## Lipids detected in adult zebrafish kidney marrow (negative-ion LC-MS)

Whole kidney marrow, the blood-forming organ of adult zebrafish, was collected from 9-month-old wild-type fish and fish lacking the poly(A)-specific ribonuclease Parn. Loss of PARN causes the bone marrow failure syndrome dyskeratosis congenita in humans. Lipid extracts were analysed by reverse-phase liquid chromatography and high-resolution mass spectrometry in negative ion mode. Lipids were annotated by accurate mass, fragmentation and retention time.

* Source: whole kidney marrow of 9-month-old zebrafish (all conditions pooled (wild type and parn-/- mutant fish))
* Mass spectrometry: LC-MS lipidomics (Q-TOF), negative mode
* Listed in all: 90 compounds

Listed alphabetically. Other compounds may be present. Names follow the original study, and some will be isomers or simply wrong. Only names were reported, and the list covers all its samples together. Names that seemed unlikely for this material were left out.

* Arachidic acid
* Behenic acid
* Cer 18:1;O2/16:0
* Cer 18:1;O2/18:0
* Cer 18:1;O2/20:0
* Cer 18:1;O2/22:0
* Cer 18:1;O2/23:0
* Cer 18:1;O2/24:0
* Cer 18:1;O2/24:1
* FA 18:1
* FA 20:1
* FA 20:2
* FA 20:3
* FA 20:4
* FA 22:1
* FA 22:4
* HexCer 34:1;O2
* HexCer 40:1;O2
* HexCer 41:1;O2
* HexCer 42:1;O2
* HexCer 42:2;O2
* LPC 17:0
* LPC 18:2
* LPC 20:4
* LPC 20:5
* LPC 22:5
* LPC 22:6
* LPE 16:0
* LPE 18:0
* LPE 18:1
* LPE 18:2
* LPE 20:4
* LPE 20:5
* LPE 22:5
* LPE 22:6
* PC 14:0_16:0
* PC 16:0_16:0
* PC 16:0_16:1
* PC 16:0_18:0
* PC 16:0_18:1
* PC 16:0_18:2
* PC 16:0_20:5
* PC 16:0_22:5
* PC 16:0_22:6
* PC 16:1_18:2
* PC 18:0_18:1
* PC 18:0_18:2
* PC 18:0_20:4
* PC 18:0_22:6
* PC 18:1_18:2
* PC 18:1_20:5
* PC 18:1_22:5
* PC 18:1_22:6
* PC 18:2_18:2
* PC 20:5_22:6
* PC 22:6_22:6
* PC O-16:0_18:1
* PC O-16:0_20:4
* PC O-16:0_22:6
* PE 16:0_16:0
* PE 16:0_18:1
* PE 16:0_18:2
* PE 16:0_20:4
* PE 16:0_20:5
* PE 16:0_22:6
* PE 18:0_18:1
* PE 18:0_18:2
* PE 18:0_20:4
* PE 18:0_20:5
* PE 18:0_22:5
* PE 18:0_22:6
* PE 18:1_18:2
* PE 18:1_20:4
* PE 18:1_22:6
* PE 22:6_22:6
* PE O-16:1_18:1
* PE O-16:1_18:2
* PE O-16:1_20:4
* PE O-16:1_20:5
* PE O-16:1_22:5
* PE O-16:1_22:6
* PE O-18:1_20:4
* PE O-18:1_22:5
* PE O-18:1_22:6
* PG 16:0_18:1
* PI 16:0_20:5
* PI 18:0_20:4
* PI 18:0_20:5
* PI 18:0_22:6
* Stearic acid

The list is mostly membrane phospholipids: phosphatidylcholines, phosphatidylethanolamines including many ether-linked (plasmalogen-type) species, lysophospholipids and a few phosphatidylinositols. Free fatty acids, ceramides and hexosylceramides are also present. Many of the phospholipid species carry the long-chain omega-3 fatty acids 20:5 and 22:6, which are abundant in fish membranes.